**Methylsuccinoylcarnitine**

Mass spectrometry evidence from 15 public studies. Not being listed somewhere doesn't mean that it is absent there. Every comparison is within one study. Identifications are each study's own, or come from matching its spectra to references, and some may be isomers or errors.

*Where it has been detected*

blood plasma (Homo sapiens)	5 studies
blood serum (Homo sapiens)	4 studies
urine (Homo sapiens)	3 studies
colostrum (Homo sapiens)	1 study
heart (Mus musculus)	1 study
liver (Mus musculus)	1 study

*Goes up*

manganese exposure vs vehicle, postnatal day 56 — liver of C57BL/6 mice — 3x (n=6)

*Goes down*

ERRα knockout vs wild type — hearts of 15-week-old male FVB mice — 1.7x (n=8)
ErbB2 knock-in plus ERRα knockout vs wild type — hearts of 15-week-old male FVB mice — 1.6x (n=8)
ErbB2 knock-in plus ERRα knockout vs ErbB2 knock-in alone — hearts of 15-week-old male FVB mice — 1.6x (n=8)